**Apolar lipids of wild-type Arabidopsis seedling roots (negative ion mode)**

Roots were cut from 14-day-old wild-type Col-0 Arabidopsis seedlings grown on agar medium containing a small amount of DMSO, the solvent used for tunicamycin in the same study. Apolar metabolites were extracted with hot isopropanol and chloroform/methanol/water, then profiled by reversed-phase LC-MS/MS in negative ion mode. Intensities were normalized to the weight of the extracted material.

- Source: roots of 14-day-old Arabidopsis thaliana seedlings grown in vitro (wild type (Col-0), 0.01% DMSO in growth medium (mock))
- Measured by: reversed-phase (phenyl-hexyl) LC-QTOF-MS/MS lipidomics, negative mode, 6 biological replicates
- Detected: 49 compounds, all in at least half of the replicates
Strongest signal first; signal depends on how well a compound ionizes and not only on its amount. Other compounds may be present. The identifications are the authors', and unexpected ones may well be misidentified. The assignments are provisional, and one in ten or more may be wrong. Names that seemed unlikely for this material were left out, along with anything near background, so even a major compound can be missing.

Docosyl p-coumarate; Icosyl coumarate; Docosyl caffeate; Octadecyl coumarate; Octadecyl caffeate; Icosyl caffeate; Tetracosyl coumarate; PC 18:3_18:3; PC 18:2_18:3; PC 16:0_18:2; GlcCer 18:1;O3/16:0;O; Tetracosyl caffeate; PC 18:0_18:3; MGDG 16:3_18:3; PC 16:1_18:3; PE 18:2_18:3; MGDG 18:3_18:3; PE 18:3_18:3; PE 16:0_18:2; PC 18:0_18:2; PC 16:0_18:1; PG 16:0_18:2; PE 16:0_18:3; DGDG 18:3_18:3; PE 18:2_18:2; Cer 18:1;O3/24:0;O; PE 18:1_18:2; PG 16:0_18:3.
Cer 18:1;O3/24:1;O; Hydroxypalmitic acid; MGDG 18:2_18:3; Cer 18:1;O3/24:0; LPC 18:2; MGDG 18:2_18:2; Kaempferol 3-O-glucoside-7-O-rhamnoside; PC 16:0_16:1; GlcCer 18:1;O2/24:1;O; Cer 18:0;O3/24:0;O; Cer 18:0;O3/24:1; PE 16:1_18:3; LPC 16:0; Cer 18:0;O3/24:1;O; DGDG 16:0_18:3; PG 16:0_18:1; Cer 18:0;O3/22:0; MGDG 16:0_18:3; PE 18:0_18:2; Cer 18:0;O3/16:0; LPE 18:2.

Alkyl esters of p-coumaric and caffeic acid with C18 to C24 alcohols lead the list. These compounds are typical components of root waxes associated with suberized tissues, and they ionize readily in negative mode. Phosphatidylcholines, phosphatidylethanolamines, galactolipids and ceramides follow at much lower intensity.